# Lipids of surgically resected human cerebral cortex from non-epileptic controls (positive ion mode)

Cerebral cortex was obtained during surgery for benign brain tumours or trauma from people who had no seizures or epileptic discharges. Lipids were extracted with methanol and MTBE and measured by reversed-phase LC-MS/MS in positive ion mode. The samples are the control group for a study of lipid accumulation in reactive astrocytes in temporal lobe epilepsy.

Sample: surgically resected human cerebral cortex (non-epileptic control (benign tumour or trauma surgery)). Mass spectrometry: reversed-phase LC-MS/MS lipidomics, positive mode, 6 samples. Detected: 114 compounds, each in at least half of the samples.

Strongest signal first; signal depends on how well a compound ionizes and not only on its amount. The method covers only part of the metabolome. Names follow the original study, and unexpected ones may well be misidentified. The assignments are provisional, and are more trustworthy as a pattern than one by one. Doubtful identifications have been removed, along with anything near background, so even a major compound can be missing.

compound	found_in
PE 18:0_22:6	6/6
DG 18:0_20:4	6/6
PE P-18:0_22:6	6/6
PE P-18:0_22:4	6/6
PE P-18:1_18:1	6/6
PE P-18:0_20:4	6/6
PE P-18:1_22:4	6/6
SM 18:1;O2/16:0	6/6
PC O-18:0_18:1	6/6
PE P-16:0_22:6	6/6
PC P-18:0/18:1	6/6
PE P-16:0_22:4	6/6
PE 16:0_22:6	6/6
PE P-18:1_20:4	6/6
DG 18:0_18:1	6/6
SM 18:1;O2/24:0	6/6
PE P-18:1_22:6	6/6
DG 16:0_18:1	6/6
PE 18:0_22:4	6/6
PE P-18:0_18:1	6/6
PE P-18:1_20:1	6/6
DG 18:0_22:6	6/6
PE 18:1_22:6	6/6
DG 18:1_20:4	6/6
LPC 18:1	6/6
DG 16:0_20:4	6/6
PC 16:0_16:0	6/6
PC O-16:0_16:0	6/6
PC 18:1_20:3	6/6
DG 18:1_18:1	6/6
PE P-16:0_20:4	6/6
PE P-18:0_22:5	6/6
PC 18:0_22:6	6/6
PE P-18:0_20:1	6/6
SM 18:1;O2/18:0	6/6
PC O-16:0/18:2	6/6
PE 18:1_22:4	6/6
SM 18:0;O2/18:0	6/6
SHexCer 18:1;O2/24:1	6/6
TG 16:0_16:0_16:0	6/6
DG 16:0_18:0	6/6
PS 18:0_22:6	6/6
PE 16:0_22:4	6/6
DG 16:0_22:6	6/6
PE P-16:0_20:3	6/6
TG 18:1_18:1_18:1	6/6
HexCer 18:1;O2/23:1	6/6
DG 18:0_18:2	6/6
HexCer 18:1;O2/24:0;O	6/6
PC 18:0_22:4	6/6
PC 18:1_22:6	6/6
PC O-18:2/22:6	6/6
Cer 18:1;O2/24:0	6/6
LPC 16:1	6/6
DG 16:0_16:0	6/6
TG 16:0_18:0_20:4	6/6
Cer 18:1;O2/22:0	6/6
HexCer 18:1;O2/23:0;O	6/6
CE 18:2	6/6
HexCer 18:1;O2/24:0	6/6
Cer 18:1;O2/16:0	6/6
SM 18:1;O2/22:0	6/6
HexCer 18:1;O2/22:0;O	6/6
PI 18:0_20:4	6/6
PC 18:1_18:2	6/6
Cer 18:1;O2/23:0	6/6
TG 18:0_18:1_18:1	6/6
SM 18:0;O2/16:0	6/6
PC 18:0_18:0	6/6
LPC 18:2	6/6
HexCer 18:1;O2/22:1	6/6
CE 20:4	6/6
TG 18:1_18:2_20:1	6/6
DG 18:0_18:0	6/6
HexCer 18:1;O2/23:0	6/6
HexCer 18:1;O2/22:0	6/6
LPC O-16:0	6/6
PE P-18:1_22:5	6/6
PE 16:0_16:1	6/6
HexCer 18:1;O2/25:0;O	6/6
LPC O-18:1	6/6
HexCer 18:1;O2/25:0	6/6
CE 22:6	6/6
TG 18:1_18:1_20:3	6/6
HexCer 18:1;O2/20:0	6/6
TG 18:1_18:1_18:3	6/6
TG 14:0_16:1_18:2	6/6
PC O-18:0/22:6	6/6
PI 18:1_20:4	6/6
SHexCer 18:1;O2/24:0	6/6
LPC 20:1	6/6
Cer 18:1;O2/18:0	6/6
CE 18:1	6/6
PS 18:1_22:6	6/6
PI 16:0_20:4	6/6
LPC 14:0	6/6
PC O-16:0/22:6	4/6
Coenzyme Q10	6/6
LPC O-18:0	6/6
LPC 22:5	6/6
CE 20:3	6/6
HexCer 18:1;O2/26:0;O	6/6
PS 18:0_22:4	3/6
HexCer 18:1;O2/26:0	6/6
MG 20:4	6/6
PI 16:0_22:6	5/6
TG 16:0_18:1_20:3	6/6
MG 18:0	6/6
PI 18:0_22:6	3/6
LPE 16:0	6/6
CE 16:0	6/6
SPB 18:1;O2	6/6
TG 16:0_16:1_16:1	6/6
CE 16:1	5/6

Docosahexaenoyl (22:6) and plasmalogen phosphatidylethanolamines dominate the top of the list, with diacylglycerols such as DG 18:0_20:4 also ranking high. Myelin-associated sphingolipids, including sphingomyelins, hexosylceramides and a sulfatide (SHexCer), are detected, as expected for cortex that contains white-matter tracts. Control tissue came from tumour or trauma surgery and may not be fully normal cortex.